Metabolites in mouse bone marrow-derived macrophages after overnight IFN-γ priming versus unstimulated cells (HILIC, negative ion mode)

Macrophages were grown from the bone marrow of male C57BL/6 mice using L929-conditioned medium, which supplies the growth factor M-CSF. They were then either left alone or exposed overnight to interferon-γ, a T-cell and NK-cell cytokine that primes macrophages for stronger inflammatory responses. Polar metabolites were extracted with cold chloroform/methanol/water and measured by untargeted hydrophilic-interaction LC-MS.

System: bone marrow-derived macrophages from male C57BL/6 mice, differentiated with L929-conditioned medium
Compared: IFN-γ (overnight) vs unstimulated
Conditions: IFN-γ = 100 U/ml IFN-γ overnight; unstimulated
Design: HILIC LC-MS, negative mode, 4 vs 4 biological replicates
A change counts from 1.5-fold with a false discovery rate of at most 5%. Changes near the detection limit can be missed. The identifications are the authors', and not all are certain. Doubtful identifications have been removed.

Of 26 compounds tested, 6 were higher and 1 lower in “IFN-γ” than in “unstimulated”.

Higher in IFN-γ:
Itaconic acid [11×]
Glycerol 3-phosphate [2.1×]
3-Phosphoglyceric acid [2×]
Aspartic acid [1.9×]
Taurine [1.8×]
UDP-N-acetylglucosamine [1.6×]

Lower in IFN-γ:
Uridine [9.5×]

Itaconic acid shows the largest rise. It is made from the TCA-cycle intermediate cis-aconitate by the interferon- and LPS-inducible enzyme ACOD1 (IRG1), and its accumulation is a hallmark of inflammatory macrophage activation. Uridine falls strongly in the primed cells.